# PE P-38:5

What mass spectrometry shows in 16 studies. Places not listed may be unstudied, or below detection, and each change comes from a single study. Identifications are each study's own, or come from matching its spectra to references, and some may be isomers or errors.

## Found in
  blood plasma (Homo sapiens): 2 studies
  skeletal muscle (Homo sapiens): 1 study
  heart left ventricle (Homo sapiens): 1 study
  blood serum (Homo sapiens): 1 study
  breast milk (Homo sapiens): 1 study
  monocyte-derived macrophages (Homo sapiens with Mycobacterium tuberculosis): 1 study
  colon (Macaca fascicularis): 1 study
  bone marrow-derived dendritic cells (Mus musculus): 1 study
  blood serum (Mus musculus): 1 study
  gastrocnemius muscle (Mus musculus): 1 study
  C2C12 cells (Mus musculus): 1 study
  heart (Mus musculus): 1 study
  brown adipose tissue (Mus musculus): 1 study
  cerebral cortex (Mus musculus): 1 study

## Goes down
  mouse C2C12 cells | Scd1 knockout vs wild type, both differentiated for 96 h | 1.9x (n=3)
  mouse C2C12 cells | Scd1 knockout vs wild type, both differentiated with 10 µM oleic acid | 1.6x (n=3)
  thioglycollate-elicited peritoneal macrophages of 12-week-old C57BL/6 mice | FACS sorting vs directly pelleted | 1.6x (n=5)